## Leaf metabolites of Chimonobambusa quadrangularis seedlings under severe drought versus well-watered conditions

Seedlings of the square bamboo Chimonobambusa quadrangularis that had not been inoculated with a mycorrhizal fungus were either kept well watered or subjected to severe drought, and their leaves were sampled. Leaf extracts were profiled by untargeted reversed-phase LC-MS/MS in positive-ion mode to find metabolites that respond to water deficit.

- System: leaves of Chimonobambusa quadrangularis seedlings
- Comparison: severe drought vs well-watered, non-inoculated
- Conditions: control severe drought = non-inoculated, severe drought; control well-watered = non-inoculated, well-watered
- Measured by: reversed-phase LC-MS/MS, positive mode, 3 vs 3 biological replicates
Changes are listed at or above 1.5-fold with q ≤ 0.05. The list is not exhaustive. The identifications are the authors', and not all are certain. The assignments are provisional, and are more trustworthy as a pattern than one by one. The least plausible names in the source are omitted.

Of 106 compounds compared, 2 were higher and none lower in “control severe drought” than in “control well-watered”.

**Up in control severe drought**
- Phosphate — 2.5x, 3/3 agree
- Putrescine — 2.2x, 3/3 agree

Putrescine and phosphate pass the threshold, and both are higher under severe drought. Accumulation of the polyamine putrescine is a widely reported plant response to osmotic and drought stress. A similar shift is also seen in moderately droughted plants.